**Polar metabolites in Schizosaccharomyces pombe under glucose fasting versus standard 2% glucose**

Fission yeast cells were transferred to EMM2 minimal medium lacking glucose (fasting) and compared with cells in standard medium containing 2% (111 mM) glucose. Under fasting, cell division stops immediately and cells survive less than a day (about 16 h). Metabolites were measured by hydrophilic-interaction LC-MS with identification against standards.

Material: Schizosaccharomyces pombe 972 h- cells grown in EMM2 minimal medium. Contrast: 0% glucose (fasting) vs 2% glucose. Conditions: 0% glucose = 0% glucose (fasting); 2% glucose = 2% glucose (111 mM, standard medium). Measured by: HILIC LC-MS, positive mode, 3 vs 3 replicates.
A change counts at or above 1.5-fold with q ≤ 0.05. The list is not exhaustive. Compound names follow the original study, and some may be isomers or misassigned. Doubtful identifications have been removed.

Of 21 compounds compared, 4 were higher and 11 lower in “0% glucose” than in “2% glucose”.

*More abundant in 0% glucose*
name,fold,consistent replicates,q
CDP-choline,110-fold,3/3,2e-09
CDP-ethanolamine,19-fold,3/3,9e-08
Adenosine,15-fold,3/3,6e-07
AMP,1.6-fold,3/3,0.02

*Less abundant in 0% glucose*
compound,fold,consistent replicates,q
ATP,97-fold,3/3,2e-09
Acetyl-CoA,31-fold,2/2,6e-07
Ferrichrome,21-fold,3/3,1e-07
S-Adenosylmethionine,8.2-fold,3/3,1e-06
Hercynine,7.8-fold,3/3,8e-07
Dimethylhistidine,6.2-fold,3/3,9e-07
ADP,3.6-fold,3/3,3e-05
NADP+,3.4-fold,3/3,7e-05
Trimethyllysine,3.2-fold,3/3,0.001
Methylguanosine,2.2-fold,3/3,0.007
Dimethyllysine,1.9-fold,3/3,0.006

Energy and methyl-donor compounds fall steeply without glucose: ATP, acetyl-CoA and S-adenosylmethionine all drop, while adenosine and AMP rise. CDP-choline and CDP-ethanolamine accumulate; both are activated intermediates of the Kennedy pathway, which makes phosphatidylcholine and phosphatidylethanolamine.